Title: Leaf polar metabolites of Arabidopsis thaliana Col-0 irrigated with 10 mM NaCl versus no added salt

Arabidopsis thaliana Col-0 plants were grown in potting soil and irrigated with nutrient solution containing 10 mM NaCl until harvest. Controls received the same solution without NaCl. Rosette-leaf polar metabolites were profiled by GC-TOF-MS.

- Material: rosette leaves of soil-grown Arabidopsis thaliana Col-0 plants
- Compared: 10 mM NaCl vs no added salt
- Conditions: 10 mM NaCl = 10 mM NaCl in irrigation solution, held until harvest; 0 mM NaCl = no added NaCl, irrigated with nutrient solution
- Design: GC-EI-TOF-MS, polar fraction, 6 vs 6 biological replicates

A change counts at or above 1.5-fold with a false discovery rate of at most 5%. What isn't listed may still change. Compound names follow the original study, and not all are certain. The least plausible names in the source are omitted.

Of 34 compounds compared, none was higher and 7 lower in “10 mM NaCl” than in “0 mM NaCl”.

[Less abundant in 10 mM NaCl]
- Fumaric acid; 3.7-fold, 6/6 agree
- Phosphate; 2.8-fold, 6/6 agree
- Malic acid; 2.1-fold, 6/6 agree
- Succinic acid; 2.1-fold, 6/6 agree
- Fructose; 1.9-fold, 6/6 agree
- Nicotinic acid; 1.6-fold, 5/6 agree
- Palmitic acid; 1.6-fold, 6/6 agree

Even this low salt level lowers fumaric, malic and succinic acids along with phosphate and fructose. Fumarate is a major stored carbon form in Arabidopsis leaves. No metabolite rose significantly at this dose.